## Metabolites in the intestine of juvenile four-finger threadfin (Eleutheronema tetradactylum) on a control diet, HILIC negative mode

Juvenile four-finger threadfin, a marine fish farmed in southern China, were reared for eight weeks in a recirculating seawater system on a commercial high-protein feed without probiotic. Whole intestine was then frozen and its small molecules were surveyed by untargeted liquid chromatography–mass spectrometry in negative ion mode. These fish were the control group in a trial of the probiotic Bacillus coagulans as a feed additive.

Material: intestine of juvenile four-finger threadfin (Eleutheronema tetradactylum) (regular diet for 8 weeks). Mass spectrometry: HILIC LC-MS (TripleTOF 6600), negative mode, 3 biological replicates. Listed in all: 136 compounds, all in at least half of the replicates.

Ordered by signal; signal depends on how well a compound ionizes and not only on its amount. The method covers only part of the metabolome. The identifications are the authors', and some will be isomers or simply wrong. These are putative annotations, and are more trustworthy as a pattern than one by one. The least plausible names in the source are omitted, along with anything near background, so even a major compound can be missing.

1. Taurine
2. Oleic acid
3. Palmitic acid
4. Taurocholic acid
5. Docosahexaenoic acid
6. Leucine
7. Phenylalanine
8. Linoleic acid
9. Taurochenodeoxycholic acid
10. Palmitoleic acid
11. Ser-Ile
12. Inosine
13. Uracil
14. Glutamic acid
15. Uridine
16. Val-Ile
17. Tyrosine
18. Myristic acid
19. FA 20:1
20. Glutamine
21. Valine
22. Lysine
23. Deoxyinosine
24. Proline
25. Aspartic acid
26. Tryptophan
27. Pantothenic acid
28. Threonine
29. Alanine
30. Lactic acid
31. LPE 18:0
32. Gly-Leu
33. Thr-Ala
34. Val-Asn
35. Malic acid
36. Ser-Glu
37. LPS 18:0
38. Stearic acid
39. Serine
40. Thr-Lys
41. Ser-His
42. Ala-Ile
43. Tyr-Thr
44. N-Acetylhistidine
45. Val-Met
46. LPC 18:1
47. Fructose
48. Leu-Phe
49. Tyr-Leu
50. LPE 18:1
51. Pentadecanoic acid
52. Xanthosine
53. Ser-Gln
54. Asparagine
55. LPE 16:0
56. Citric acid
57. LPC 22:6
58. LPC 18:0
59. Glycerophosphoethanolamine
60. FA 20:3
61. myo-Inositol
62. Leu-Lys
63. Ser-Met
64. gamma-Glu-Leu
65. Leu-Met
66. dTMP
67. FA 24:1
68. Glycine
69. Deoxyguanosine
70. Ile-Tyr
71. Tyr-Trp
72. Deoxycytidine
73. Tyr-Glu
74. Glyceric acid
75. LPC 20:5
76. Urocanic acid
77. LPC 18:2
78. LPS 18:1
79. Mannose
80. Val-Arg
81. FA 22:4
82. Carnosine
83. Val-His
84. 3-Methyl-2-oxobutanoic acid
85. Ser-Lys
86. Citrulline
87. UMP
88. gamma-Linolenic acid
89. Glycerophosphoric acid
90. Mannose 6-phosphate
91. N-Acetylaspartic acid
92. Methionine sulfoxide
93. CMP
94. UDP-N-acetylglucosamine
95. Gluconic acid
96. N-Acetylneuraminic acid
97. Heptadecanoic acid
98. Glu-Ala
99. PI 38:6
100. GMP
101. Lys-Met
102. Asp-Thr
103. Phe-Met
104. SM 32:1;O2
105. Asn-Tyr
106. LPC 16:0
107. FA 20:2
108. Tyr-Lys
109. Asp-Asn
110. Lys-Phe
111. PE P-16:0/22:6
112. Ala-Arg
113. Phe-Phe
114. LPC 20:4
115. 2-Hydroxyglutaric acid
116. 6-Phosphogluconic acid
117. Tyr-Asp
118. Phe-Asp
119. Cystine
120. gamma-Glu-Met
121. Glucose
122. IMP
123. Glycerol 3-phosphate
124. Trp-Glu
125. Met-Tyr
126. PS 38:6
127. Tyr-Gly
128. Trp-Pro
129. Tyr-Tyr
130. Lys-Tyr
131. PE 18:0_18:2
132. UDP-galactose
133. PE 16:0_18:1
134. SM 34:1;O2
135. CDP-ethanolamine
136. UDP-glucuronic acid

Taurine and the taurine-conjugated bile acids taurocholic and taurochenodeoxycholic acid rank high, as expected for gut tissue that receives bile. Free fatty acids such as oleic, palmitic and docosahexaenoic acid are also prominent, and many dipeptides appear among the amino acids. Whole intestine may include luminal contents, so some signals may come from digesta or feed rather than the gut wall.